Guaiacol sulfate

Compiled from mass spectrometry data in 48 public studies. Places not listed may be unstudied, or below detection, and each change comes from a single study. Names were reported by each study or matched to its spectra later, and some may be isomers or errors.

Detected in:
- blood plasma (Homo sapiens) | 18 studies
- blood serum (Homo sapiens) | 7 studies
- blood serum (Mus musculus) | 6 studies
- urine (Homo sapiens) | 3 studies
- breast milk (Homo sapiens) | 2 studies
- blood serum (Ovis aries) | 2 studies
- blood plasma (Bos taurus) | 1 study
- milk (Bos taurus) | 1 study
- colostrum (Homo sapiens) | 1 study
- blood (Homo sapiens) | 1 study
- skin (Homo sapiens) | 1 study
- patient-derived xenograft tumor (Homo sapiens with Mus musculus) | 1 study
- breast tumor (Homo sapiens) | 1 study
- blood serum (Moschus berezovskii) | 1 study
- lung (Mus musculus) | 1 study
- blood plasma (Mus musculus) | 1 study
- placenta (Mus musculus) | 1 study
- fetal serum (Mus musculus) | 1 study
- blood serum (Rattus norvegicus) | 1 study
- blood serum (Sus scrofa) | 1 study

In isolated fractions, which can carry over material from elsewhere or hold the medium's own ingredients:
- urine, extracellular vesicles (Homo sapiens) | 1 study

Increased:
- fasting blood plasma of adults; Parkinson's disease vs healthy controls: 2.3-fold (n=50)
- blood serum of 7-week-old female C57BL/6 mice; Charles River (hyperparasitemia-susceptible) vs Jackson (resistant) vendor mice: 1.8-fold (n=6)

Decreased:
- fasting blood plasma of adults in an inpatient feeding trial; ultra-processed diet vs unprocessed diet (2 weeks each, crossover): 2.6-fold (n=20)
- human EDTA blood plasma from adults in HLA-identical sibling stem cell transplant pairs; transplant recipients without GVHD (day 90) vs healthy sibling donors: 1.9-fold (n=30)
- human EDTA blood plasma from adults in HLA-identical sibling stem cell transplant pairs; transplant recipients at acute GVHD onset vs healthy sibling donors: 4.1-fold (n=26)